# Phosphorus stress versus nutrient-replete growth in Heterosigma akashiwo cells: polar metabolites (negative-ion targeted LC-MS)

The raphidophyte Heterosigma akashiwo was grown either in L1 seawater medium with 0.2 µM phosphate or in replete medium with 36.2 µM phosphate. As described in the study, the phosphorus-stress medium also contained only 5 µM nitrate, against 576 µM in the replete controls. Stressed cultures were harvested once growth slowed, and metabolites were quantified per cell by targeted LC-MS/MS.

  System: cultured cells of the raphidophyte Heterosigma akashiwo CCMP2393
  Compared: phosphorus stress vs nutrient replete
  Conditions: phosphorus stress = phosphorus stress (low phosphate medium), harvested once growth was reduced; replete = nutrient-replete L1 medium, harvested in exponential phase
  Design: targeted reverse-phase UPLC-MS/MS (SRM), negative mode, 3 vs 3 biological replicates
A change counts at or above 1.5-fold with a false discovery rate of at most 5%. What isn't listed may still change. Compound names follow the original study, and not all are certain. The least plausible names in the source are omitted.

Of 28 compounds tested, 2 were higher and 3 lower in “phosphorus stress” than in “replete”.

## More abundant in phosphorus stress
  Orotic acid  2.9x, 3/3 agree
  Deoxyguanosine  2.6x, 3/3 agree

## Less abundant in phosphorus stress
  AMP  10x, 3/3 agree
  IMP  5.4x, 3/3 agree
  NAD+  2.7x, 3/3 agree

The phosphate-containing nucleotides AMP, IMP and NAD+ decline, while deoxyguanosine and orotic acid rise. Because nitrate was also lowered in the stress medium, part of the response may reflect nitrogen as well as phosphorus supply.